PC O-18:2_18:0

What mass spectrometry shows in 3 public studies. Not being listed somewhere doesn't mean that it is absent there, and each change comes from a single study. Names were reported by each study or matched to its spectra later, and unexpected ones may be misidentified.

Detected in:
* HEK293T cells (Homo sapiens): 1 study
* C2C12 cells (Mus musculus): 1 study
* heart (Mus musculus): 1 study